== Lipid composition of blubber from the base of the dorsal fin in stranded bottlenose dolphins (Tursiops truncatus) ==

Blubber was collected from the lowest region of the dorsal fin of bottlenose dolphins, adults and calves, found dead on the Yucatan coast of Mexico. Lyophilized tissue was extracted and lipids were quantified with a targeted LC-MS/MS panel spanning glycerolipids, cholesteryl esters, phospholipids and sphingolipids, using internal standards. Blubber is the subcutaneous fat layer that insulates cetaceans and stores energy.

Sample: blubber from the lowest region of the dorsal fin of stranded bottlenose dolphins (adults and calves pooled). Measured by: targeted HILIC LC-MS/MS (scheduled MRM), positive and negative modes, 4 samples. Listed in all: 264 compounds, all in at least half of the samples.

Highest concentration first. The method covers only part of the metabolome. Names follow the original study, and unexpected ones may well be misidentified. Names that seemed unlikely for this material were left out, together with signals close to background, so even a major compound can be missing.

{"molecule": "TG 16:1_34:2", "seen_in": "4/4"}
{"molecule": "TG 18:1_34:2", "seen_in": "4/4"}
{"molecule": "TG 16:1_32:2", "seen_in": "4/4"}
{"molecule": "TG 16:1_32:1", "seen_in": "4/4"}
{"molecule": "TG 16:1_36:2", "seen_in": "4/4"}
{"molecule": "TG 18:1_32:1", "seen_in": "4/4"}
{"molecule": "TG 18:1_32:2", "seen_in": "4/4"}
{"molecule": "TG 16:1_34:1", "seen_in": "4/4"}
{"molecule": "TG 16:0_34:2", "seen_in": "4/4"}
{"molecule": "TG 18:1_30:1", "seen_in": "4/4"}
{"molecule": "TG 18:1_34:1", "seen_in": "4/4"}
{"molecule": "TG 16:1_32:0", "seen_in": "4/4"}
{"molecule": "TG 16:1_30:1", "seen_in": "4/4"}
{"molecule": "TG 14:0_34:2", "seen_in": "4/4"}
{"molecule": "TG 16:1_30:2", "seen_in": "4/4"}
{"molecule": "TG 16:0_36:2", "seen_in": "4/4"}
{"molecule": "TG 16:1_36:1", "seen_in": "4/4"}
{"molecule": "TG 18:1_33:1", "seen_in": "4/4"}
{"molecule": "TG 18:0_34:2", "seen_in": "4/4"}
{"molecule": "TG 16:1_33:2", "seen_in": "4/4"}
{"molecule": "TG 18:1_30:2", "seen_in": "4/4"}
{"molecule": "TG 18:1_31:1", "seen_in": "4/4"}
{"molecule": "TG 20:4_34:2", "seen_in": "4/4"}
{"molecule": "TG 16:1_35:2", "seen_in": "4/4"}
{"molecule": "TG 22:6_32:2", "seen_in": "4/4"}
{"molecule": "TG 18:2_34:2", "seen_in": "4/4"}
{"molecule": "TG 20:4_32:2", "seen_in": "4/4"}
{"molecule": "DG 16:1_16:1", "seen_in": "4/4"}
{"molecule": "TG 22:6_32:1", "seen_in": "4/4"}
{"molecule": "TG 18:1_34:3", "seen_in": "4/4"}
{"molecule": "TG 22:6_30:1", "seen_in": "4/4"}
{"molecule": "TG 22:5_32:2", "seen_in": "4/4"}
{"molecule": "TG 17:0_34:2", "seen_in": "4/4"}
{"molecule": "TG 18:2_32:2", "seen_in": "4/4"}
{"molecule": "TG 20:5_32:2", "seen_in": "4/4"}
{"molecule": "CE 16:1", "seen_in": "4/4"}
{"molecule": "TG 20:2_32:2", "seen_in": "4/4"}
{"molecule": "CE 18:1", "seen_in": "4/4"}
{"molecule": "TG 20:5_32:1", "seen_in": "4/4"}
{"molecule": "TG 20:4_30:1", "seen_in": "4/4"}
{"molecule": "TG 20:3_34:2", "seen_in": "4/4"}
{"molecule": "DG 16:1_18:1", "seen_in": "4/4"}
{"molecule": "TG 16:1_36:4", "seen_in": "4/4"}
{"molecule": "DG 18:1_18:1", "seen_in": "4/4"}
{"molecule": "TG 18:3_32:2", "seen_in": "4/4"}
{"molecule": "TG 17:0_30:1", "seen_in": "4/4"}
{"molecule": "TG 20:1_32:1", "seen_in": "4/4"}
{"molecule": "TG 18:2_36:2", "seen_in": "4/4"}
{"molecule": "DG 16:1_18:0", "seen_in": "4/4"}
{"molecule": "TG 16:1_36:5", "seen_in": "4/4"}
{"molecule": "TG 16:1_32:3", "seen_in": "4/4"}
{"molecule": "TG 18:1_32:3", "seen_in": "4/4"}
{"molecule": "TG 20:4_30:2", "seen_in": "4/4"}
{"molecule": "TG 14:0_35:2", "seen_in": "4/4"}
{"molecule": "TG 16:1_35:3", "seen_in": "4/4"}
{"molecule": "DG 16:1_20:4", "seen_in": "4/4"}
{"molecule": "TG 20:2_34:1", "seen_in": "4/4"}
{"molecule": "TG 16:1_38:3", "seen_in": "4/4"}
{"molecule": "TG 16:1_38:4", "seen_in": "4/4"}
{"molecule": "TG 16:1_38:5", "seen_in": "4/4"}
{"molecule": "DG 18:1_20:4", "seen_in": "4/4"}
{"molecule": "DG 16:1_22:6", "seen_in": "4/4"}
{"molecule": "CE 16:0", "seen_in": "4/4"}
{"molecule": "TG 18:2_31:1", "seen_in": "4/4"}
{"molecule": "TG 18:2_33:2", "seen_in": "4/4"}
{"molecule": "TG 18:1_37:0", "seen_in": "4/4"}
{"molecule": "TG 20:4_36:1", "seen_in": "4/4"}
{"molecule": "MG 18:1", "seen_in": "3/4"}
{"molecule": "DG 18:1_22:6", "seen_in": "4/4"}
{"molecule": "CE 20:4", "seen_in": "4/4"}
{"molecule": "DG 18:1_18:2", "seen_in": "4/4"}
{"molecule": "CE 22:5", "seen_in": "4/4"}
{"molecule": "DG 16:1_18:2", "seen_in": "4/4"}
{"molecule": "DG 18:0_22:6", "seen_in": "4/4"}
{"molecule": "CE 20:0", "seen_in": "4/4"}
{"molecule": "DG 18:1_22:5", "seen_in": "4/4"}
{"molecule": "DG 18:0_18:1", "seen_in": "4/4"}
{"molecule": "DG 18:1_20:5", "seen_in": "4/4"}
{"molecule": "CE 22:6", "seen_in": "4/4"}
{"molecule": "DG 16:0_18:0", "seen_in": "4/4"}
{"molecule": "DG 16:0_16:1", "seen_in": "4/4"}
{"molecule": "CE 18:0", "seen_in": "4/4"}
{"molecule": "DG 16:0_18:1", "seen_in": "4/4"}
{"molecule": "DG 18:1_20:1", "seen_in": "4/4"}
{"molecule": "CE 18:2", "seen_in": "4/4"}
{"molecule": "CE 14:0", "seen_in": "4/4"}
{"molecule": "DG 18:1_22:4", "seen_in": "4/4"}
{"molecule": "CE 22:4", "seen_in": "4/4"}
{"molecule": "CE 20:5", "seen_in": "4/4"}
{"molecule": "TG 14:0_38:4", "seen_in": "4/4"}
{"molecule": "DG 16:0_16:0", "seen_in": "4/4"}
{"molecule": "CE 20:1", "seen_in": "4/4"}
{"molecule": "DG 16:0_20:4", "seen_in": "4/4"}
{"molecule": "DG 14:0_16:1", "seen_in": "3/4"}
{"molecule": "CE 18:3", "seen_in": "4/4"}
{"molecule": "DG 18:2_20:4", "seen_in": "4/4"}
{"molecule": "DG 16:0_22:6", "seen_in": "3/4"}
{"molecule": "SM 18:1;O2/20:1", "seen_in": "4/4"}
{"molecule": "PC 16:0_16:0", "seen_in": "4/4"}
{"molecule": "LPE 18:0", "seen_in": "4/4"}
{"molecule": "PI 18:0_20:4", "seen_in": "4/4"}
{"molecule": "LPE 18:1", "seen_in": "4/4"}
{"molecule": "LPC 16:0", "seen_in": "4/4"}
{"molecule": "LPC 18:1", "seen_in": "4/4"}
{"molecule": "PI 18:0_18:0", "seen_in": "4/4"}
{"molecule": "LPE 16:0", "seen_in": "4/4"}
{"molecule": "PC 16:0_18:1", "seen_in": "4/4"}
{"molecule": "PC 18:0_18:1", "seen_in": "4/4"}
{"molecule": "LPC 18:0", "seen_in": "4/4"}
{"molecule": "PS 18:0_18:0", "seen_in": "4/4"}
{"molecule": "HexCer with a 24:1 acyl chain", "seen_in": "4/4"}
{"molecule": "LPE 16:1", "seen_in": "4/4"}
{"molecule": "PE P-16:0/18:1", "seen_in": "4/4"}
{"molecule": "SM 18:1;O2/26:1", "seen_in": "4/4"}
{"molecule": "LPG 16:0", "seen_in": "3/4"}
{"molecule": "PC 14:0_16:0", "seen_in": "4/4"}
{"molecule": "HexCer with a 22:1 acyl chain", "seen_in": "4/4"}
{"molecule": "PE P-18:0/18:1", "seen_in": "4/4"}
{"molecule": "PG 16:0_18:1", "seen_in": "4/4"}
{"molecule": "PC 16:1_18:1", "seen_in": "4/4"}
{"molecule": "LPG 18:1", "seen_in": "4/4"}
{"molecule": "SM 18:1;O2/26:0", "seen_in": "4/4"}
{"molecule": "LPE 18:2", "seen_in": "4/4"}
{"molecule": "PS 18:0_18:1", "seen_in": "4/4"}
{"molecule": "PS 18:1_18:1", "seen_in": "4/4"}
{"molecule": "PC 16:0_18:0", "seen_in": "4/4"}
{"molecule": "LPE 20:1", "seen_in": "4/4"}
{"molecule": "LPG 14:0", "seen_in": "3/4"}
{"molecule": "PI 18:0_20:3", "seen_in": "4/4"}
{"molecule": "LPE 20:4", "seen_in": "4/4"}
{"molecule": "PE P-18:1/16:0", "seen_in": "4/4"}
{"molecule": "PE 16:1_18:1", "seen_in": "4/4"}
{"molecule": "PG 18:1_18:1", "seen_in": "4/4"}
{"molecule": "PE P-18:1/18:1", "seen_in": "4/4"}
{"molecule": "PC 18:1_18:1", "seen_in": "3/4"}
{"molecule": "PE 18:0_18:1", "seen_in": "4/4"}
{"molecule": "Cer 18:1;O2/22:1", "seen_in": "4/4"}
{"molecule": "PC 18:0_18:0", "seen_in": "4/4"}
{"molecule": "LPC 16:1", "seen_in": "4/4"}
{"molecule": "PG 16:0_16:0", "seen_in": "4/4"}
{"molecule": "PG 14:0_14:0", "seen_in": "4/4"}
{"molecule": "PI 18:0_18:1", "seen_in": "4/4"}
{"molecule": "LPG 18:0", "seen_in": "3/4"}
{"molecule": "PE P-18:0/16:0", "seen_in": "4/4"}
{"molecule": "PG 16:0_16:1", "seen_in": "4/4"}
{"molecule": "PG 14:0_18:1", "seen_in": "4/4"}
{"molecule": "Cer 18:0;O2/16:0", "seen_in": "4/4"}
{"molecule": "LPC 20:0", "seen_in": "4/4"}
{"molecule": "PI 18:1_20:4", "seen_in": "4/4"}
{"molecule": "LPC 18:2", "seen_in": "4/4"}
{"molecule": "PG 14:0_16:0", "seen_in": "4/4"}
{"molecule": "PC 16:0_16:1", "seen_in": "3/4"}
{"molecule": "PI 18:1_18:1", "seen_in": "4/4"}
{"molecule": "PE P-16:0/18:0", "seen_in": "4/4"}
{"molecule": "LPE 22:4", "seen_in": "4/4"}
{"molecule": "PC 16:0_22:6", "seen_in": "3/4"}
{"molecule": "Cer 18:1;O2/18:0", "seen_in": "4/4"}
{"molecule": "Cer 18:1;O2/22:0", "seen_in": "4/4"}
{"molecule": "Cer 18:1;O2/20:1", "seen_in": "4/4"}
{"molecule": "HexCer with a 20:1 acyl chain", "seen_in": "4/4"}
{"molecule": "PI 16:0_18:0", "seen_in": "4/4"}
{"molecule": "LPC 20:1", "seen_in": "4/4"}
{"molecule": "LPC 20:4", "seen_in": "4/4"}
{"molecule": "PG 18:0_18:1", "seen_in": "4/4"}
{"molecule": "LPE 22:6", "seen_in": "4/4"}
{"molecule": "LPC 14:0", "seen_in": "4/4"}
{"molecule": "PE O-18:0/16:0", "seen_in": "4/4"}
{"molecule": "HexCer 18:1;O2/18:1", "seen_in": "4/4"}
{"molecule": "LPE 20:2", "seen_in": "4/4"}
{"molecule": "LPE 20:5", "seen_in": "4/4"}
{"molecule": "Cer 18:1;O2/18:1", "seen_in": "4/4"}
{"molecule": "LPG 16:1", "seen_in": "3/4"}
{"molecule": "PE 16:0_18:1", "seen_in": "4/4"}
{"molecule": "PC 18:1_18:2", "seen_in": "3/4"}
{"molecule": "Cer 18:1;O2/20:0", "seen_in": "4/4"}
{"molecule": "PC 18:0_20:4", "seen_in": "3/4"}
{"molecule": "PI 16:0_18:1", "seen_in": "4/4"}
{"molecule": "PI 16:0_20:4", "seen_in": "4/4"}
{"molecule": "LPE 14:0", "seen_in": "3/4"}
{"molecule": "PE 16:0_16:0", "seen_in": "4/4"}
{"molecule": "LPE 20:3", "seen_in": "4/4"}
{"molecule": "PE P-18:0/20:4", "seen_in": "4/4"}
{"molecule": "HexCer with a 24:0 acyl chain", "seen_in": "4/4"}
{"molecule": "LPC 20:2", "seen_in": "3/4"}
{"molecule": "Cer 18:1;O2/24:0", "seen_in": "4/4"}
{"molecule": "PE P-16:0/20:4", "seen_in": "4/4"}
{"molecule": "PC 18:0_22:6", "seen_in": "2/4"}
{"molecule": "PI 18:0_20:2", "seen_in": "3/4"}
{"molecule": "PE 18:1_18:1", "seen_in": "3/4"}
{"molecule": "LPC 20:3", "seen_in": "3/4"}
{"molecule": "PE P-18:1/20:4", "seen_in": "4/4"}
{"molecule": "PE 18:0_18:0", "seen_in": "4/4"}
{"molecule": "PC 16:1_18:2", "seen_in": "2/4"}
{"molecule": "HexCer with a 22:0 acyl chain", "seen_in": "4/4"}
{"molecule": "PE P-18:1/16:1", "seen_in": "4/4"}
{"molecule": "PE P-16:0/22:4", "seen_in": "4/4"}
{"molecule": "PS 18:1_20:4", "seen_in": "2/4"}
{"molecule": "Cer 18:0;O2/18:0", "seen_in": "4/4"}
{"molecule": "PG 14:0_18:0", "seen_in": "4/4"}
{"molecule": "PG 16:0_18:2", "seen_in": "4/4"}
{"molecule": "PE O-18:0/18:1", "seen_in": "4/4"}
{"molecule": "PI 18:0_18:2", "seen_in": "4/4"}
{"molecule": "PI 16:0_16:0", "seen_in": "4/4"}
{"molecule": "PI 16:0_18:2", "seen_in": "4/4"}
{"molecule": "LPE 22:5", "seen_in": "4/4"}
{"molecule": "PG 16:0_18:0", "seen_in": "4/4"}
{"molecule": "LPS 18:0", "seen_in": "4/4"}
{"molecule": "PE 18:0_20:4", "seen_in": "4/4"}
{"molecule": "PE P-18:0/22:4", "seen_in": "4/4"}
{"molecule": "PI 16:1_18:0", "seen_in": "3/4"}
{"molecule": "PG 16:1_18:1", "seen_in": "4/4"}
{"molecule": "HexCer with a 26:1 acyl chain", "seen_in": "4/4"}
{"molecule": "PC 16:0_20:4", "seen_in": "2/4"}
{"molecule": "LPC 20:5", "seen_in": "4/4"}
{"molecule": "PE O-16:0/18:1", "seen_in": "4/4"}
{"molecule": "PI 18:0_22:4", "seen_in": "4/4"}
{"molecule": "LPE 18:3", "seen_in": "4/4"}
{"molecule": "PE 16:0_16:1", "seen_in": "4/4"}
{"molecule": "PI 18:0_20:5", "seen_in": "4/4"}
{"molecule": "PG 18:0_18:0", "seen_in": "4/4"}
{"molecule": "PG 14:0_18:2", "seen_in": "3/4"}
{"molecule": "PE O-16:0/20:4", "seen_in": "4/4"}
{"molecule": "PE P-18:1/22:4", "seen_in": "4/4"}
{"molecule": "HexCer 18:1;O2/16:0", "seen_in": "4/4"}
{"molecule": "PE P-18:0/20:1", "seen_in": "4/4"}
{"molecule": "PE P-16:1/18:1", "seen_in": "4/4"}
{"molecule": "PE 18:0_22:4", "seen_in": "4/4"}
{"molecule": "PG 18:1_18:2", "seen_in": "4/4"}
{"molecule": "PE P-18:1/20:1", "seen_in": "4/4"}
{"molecule": "PE 18:0_22:6", "seen_in": "4/4"}
{"molecule": "PG 18:1_20:4", "seen_in": "4/4"}
{"molecule": "HexCer 18:0;O2/20:0", "seen_in": "4/4"}
{"molecule": "PE 18:0_20:3", "seen_in": "4/4"}
{"molecule": "PG 18:1_20:1", "seen_in": "4/4"}
{"molecule": "PI 16:0_16:1", "seen_in": "2/4"}
{"molecule": "PE P-16:0/20:3", "seen_in": "3/4"}
{"molecule": "PG 18:1_20:2", "seen_in": "3/4"}
{"molecule": "PE O-18:0/20:4", "seen_in": "3/4"}
{"molecule": "PE 16:0_20:4", "seen_in": "4/4"}
{"molecule": "PG 18:0_20:4", "seen_in": "4/4"}
{"molecule": "PG 18:0_20:2", "seen_in": "4/4"}
{"molecule": "PG 18:0_20:3", "seen_in": "4/4"}
{"molecule": "HexCer 18:1;O2/20:0", "seen_in": "4/4"}
{"molecule": "PG 16:1_18:2", "seen_in": "2/4"}
{"molecule": "PE P-16:0/22:5", "seen_in": "3/4"}
{"molecule": "HexCer 18:1;O2/14:0", "seen_in": "4/4"}
{"molecule": "PG 18:0_20:1", "seen_in": "4/4"}
{"molecule": "PE 18:0_22:5", "seen_in": "3/4"}
{"molecule": "PG 16:0_20:3", "seen_in": "4/4"}
{"molecule": "PG 18:1_20:3", "seen_in": "3/4"}
{"molecule": "HexCer 18:1;O2/18:0", "seen_in": "4/4"}
{"molecule": "PG 16:0_20:4", "seen_in": "4/4"}
{"molecule": "PE P-18:1/18:2", "seen_in": "2/4"}
{"molecule": "PE P-18:0/20:3", "seen_in": "2/4"}
{"molecule": "PE P-18:0/22:5", "seen_in": "2/4"}
{"molecule": "PE P-18:1/22:5", "seen_in": "2/4"}
{"molecule": "PG 18:1_22:4", "seen_in": "3/4"}
{"molecule": "PG 18:0_22:4", "seen_in": "3/4"}
{"molecule": "PG 18:2_18:2", "seen_in": "2/4"}
{"molecule": "PG 18:1_18:3", "seen_in": "4/4"}
{"molecule": "HexCer with a 26:0 acyl chain", "seen_in": "2/4"}
{"molecule": "PG 18:0_22:5", "seen_in": "2/4"}
{"molecule": "PG 18:0_22:6", "seen_in": "2/4"}
{"molecule": "PG 18:2_22:4", "seen_in": "2/4"}

Triacylglycerols dominate the top of the list, with palmitoleoyl (16:1) and oleoyl (18:1) chains recurring, and diacylglycerols and cholesteryl esters such as CE 16:1 and CE 18:1 appear among them. Adults and calves are combined here, and the carcasses differed in how far decomposition had progressed, so age and post-mortem change both contribute to the spread.